== Small molecules in Lactobacillus rhamnosus GG culture supernatant (positive-mode LC-MS) ==

The probiotic strain Lactobacillus rhamnosus GG was grown in culture medium. The culture was centrifuged, and the cell-free supernatant was profiled by untargeted liquid chromatography–mass spectrometry. The strain was screened as a possible companion to gefitinib, an EGFR tyrosine kinase inhibitor used against non-small cell lung cancer.

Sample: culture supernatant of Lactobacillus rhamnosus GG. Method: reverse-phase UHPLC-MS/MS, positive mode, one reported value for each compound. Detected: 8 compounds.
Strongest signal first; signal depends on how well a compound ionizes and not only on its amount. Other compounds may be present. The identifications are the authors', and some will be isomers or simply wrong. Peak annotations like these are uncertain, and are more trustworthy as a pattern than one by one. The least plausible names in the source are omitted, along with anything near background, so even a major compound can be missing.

rank	compound
1	4-Aminobenzoic acid
2	Val-Phe
3	Ala-Tyr
4	Fructose 6-phosphate
5	Ornithine
6	N-Acetylglucosamine
7	UDP
8	Pantothenic acid

The supernatant holds both leftover medium components and compounds released or modified by the bacteria, so these names cannot all be credited to the bacterium. The dipeptides Val-Phe and Ala-Tyr most likely come from peptide digests in the growth medium. Only a handful of compounds are listed, so this is far from a full inventory.